Lithocholic acid sulfate

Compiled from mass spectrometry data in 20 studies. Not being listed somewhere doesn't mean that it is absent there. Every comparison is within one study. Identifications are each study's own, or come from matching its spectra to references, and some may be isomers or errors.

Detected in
- blood plasma (Homo sapiens) — 8 studies
- blood serum (Homo sapiens) — 6 studies
- feces (Homo sapiens) — 3 studies
- urine (Homo sapiens) — 2 studies
- meconium (Homo sapiens) — 1 study
- cecal contents (Mus musculus) — 1 study
- feces (Mus musculus) — 1 study
- cecal content (Rattus norvegicus) — 1 study

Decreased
- antibiotic treatment vs untreated [feces of female C57BL/6J mice]: quantified only in control (n=8)